Polar metabolites in vaginal swabs from postmenopausal women with severe pelvic organ prolapse (HILIC negative mode)

Vaginal fluid was swabbed from the posterior fornix of postmenopausal women with stage III–IV pelvic organ prolapse, a condition in which the pelvic organs descend into or beyond the vaginal canal. Samples taken before and during treatment with a vaginal pessary or with surgery are combined here. Polar metabolites were extracted from the swabs and profiled by hydrophilic-interaction liquid chromatography with mass spectrometry in negative ion mode.

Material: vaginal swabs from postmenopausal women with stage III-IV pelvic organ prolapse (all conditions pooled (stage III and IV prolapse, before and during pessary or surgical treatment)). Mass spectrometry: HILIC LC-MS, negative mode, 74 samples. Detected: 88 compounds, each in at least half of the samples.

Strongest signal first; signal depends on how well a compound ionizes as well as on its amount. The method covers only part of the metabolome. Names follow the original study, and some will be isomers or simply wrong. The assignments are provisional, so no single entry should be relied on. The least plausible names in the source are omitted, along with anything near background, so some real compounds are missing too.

Lactic acid; Palmitic acid; 4-Hydroxyphenylpyruvic acid; Hydroxyisocaproic acid; Hypoxanthine; Uracil; Linoleic acid; Succinic acid; Taurine; Uridine; 2-Hydroxy-3-methylbutyric acid; Myristic acid; Tyrosine; Phenylpyruvic acid; Tryptophan; Maltose; Threonine.
2-Hydroxyisobutyric acid; PE 16:0_18:2; Indolelactic acid; Galactose; Pantothenic acid; N-Acetylneuraminic acid; N-Acetylalanine; 2-Oxobutanoic acid; Allantoin; Thymine; Pseudouridine; Hydroxyphenyllactic acid; Gly-Leu; UDP-N-acetylglucosamine; 4-Hydroxycinnamic acid; Capric acid; 2-Oxoglutaric acid.
FA 20:2; Deoxycytidine; Phenylacetic acid; Creatine; Glycolic acid; Glutaric acid; Lysine; UDP-galactose; Phosphate; Malic acid; Glu-Glu; Docosahexaenoic acid; Guanine; Ketoleucine; 3-Methyl-2-oxovaleric acid; Acetylglycine; 2-Hydroxyglutaric acid.
Ribose 5-phosphate; myo-Inositol; Azelaic acid; 1,5-Anhydroglucitol; Ala-Gly; Benzoic acid; Gluconic acid; 2-Aminoadipic acid; Dihydroorotic acid; Hippuric acid; Urocanic acid; cis-Aconitic acid; Arabitol; UMP; Glucuronic acid; Glutamic acid; CDP-choline.
AMP; Glutathione disulfide; Phosphoethanolamine; Ribose; Glutathione; Gly-Tyr; UDP-glucuronic acid; Fumaric acid; 3-Aminoisobutyric acid; Deoxyguanosine; Indole-3-acetic acid; Deoxyinosine; Glyceric acid; IMP; Gly-Gly; Xanthosine; Fucose.
Hypotaurine; Glucosamine 6-phosphate; GMP.

Lactic acid leads the list, in keeping with lactic acid production by vaginal lactobacilli and epithelial glycolysis. Several microbial aromatic amino-acid products also appear, including 4-hydroxyphenylpyruvic, phenylpyruvic, indolelactic and hydroxyphenyllactic acids, alongside hydroxy acids derived from branched-chain amino acids such as hydroxyisocaproic acid. Swab material mixes host epithelial cells, mucus and bacteria, so the list reflects all three. The samples include repeat collections from the same women over the course of treatment, so they come from fewer individuals than there are samples.